**DG 26:0**

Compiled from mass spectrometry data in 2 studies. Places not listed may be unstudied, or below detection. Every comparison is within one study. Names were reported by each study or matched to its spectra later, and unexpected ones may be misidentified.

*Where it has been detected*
* breast milk (Homo sapiens)  1 study

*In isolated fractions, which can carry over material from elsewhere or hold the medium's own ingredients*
* abdomen, cuticle surface (Drosophila melanogaster)  1 study
* adult, cuticle surface (Drosophila melanogaster)  1 study